# 5alpha-Androstane-3alpha,17alpha-diol disulfate

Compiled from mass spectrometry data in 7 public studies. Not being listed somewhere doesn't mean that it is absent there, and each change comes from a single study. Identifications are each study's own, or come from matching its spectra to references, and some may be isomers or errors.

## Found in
blood plasma (Homo sapiens) [4 studies]
blood serum (Homo sapiens) [1 study]
meconium (Homo sapiens) [1 study]
feces (Homo sapiens) [1 study]

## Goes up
transplant recipients without GVHD (day 90) vs healthy sibling donors [human EDTA blood plasma from adults in HLA-identical sibling stem cell transplant pairs]: 3.9× (n=30)
transplant recipients at acute GVHD onset vs healthy sibling donors [human EDTA blood plasma from adults in HLA-identical sibling stem cell transplant pairs]: 3.4× (n=26)